## Blood plasma metabolites of human stem cell transplant recipients with active graft-versus-host disease compared with their healthy sibling donors

Adults who received allogeneic hematopoietic stem cells from an HLA-identical sibling were sampled one to two years after transplantation. The non-tolerant recipients still had active graft-versus-host disease (GvHD), in which donor immune cells attack the recipient's tissues, and were still taking immunosuppressive drugs. Their sibling donors, sampled before stem cell collection, provide a healthy comparison. Plasma was profiled with an untargeted liquid chromatography–tandem mass spectrometry platform that identifies compounds against a library of purified standards.

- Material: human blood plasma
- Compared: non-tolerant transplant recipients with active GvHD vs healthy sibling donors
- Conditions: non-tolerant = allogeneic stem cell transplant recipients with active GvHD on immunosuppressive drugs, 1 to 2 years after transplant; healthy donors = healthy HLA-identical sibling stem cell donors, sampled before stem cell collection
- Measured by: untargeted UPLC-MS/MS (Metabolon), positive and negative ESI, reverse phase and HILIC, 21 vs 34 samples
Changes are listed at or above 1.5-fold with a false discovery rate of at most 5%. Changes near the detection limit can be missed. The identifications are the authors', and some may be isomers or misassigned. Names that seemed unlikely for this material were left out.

Of 718 compounds compared, none was higher and 1 lower in “non-tolerant” than in “healthy donors”.

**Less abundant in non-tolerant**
myo-Inositol: 2.1×.

Myo-inositol was lower in recipients with active GvHD than in donors. Tolerant recipients showed a comparable decrease, suggesting this is a general feature of transplant recipients rather than of GvHD. Ongoing immunosuppressive therapy, the underlying blood disease and sampling at a different time are all bundled into this comparison.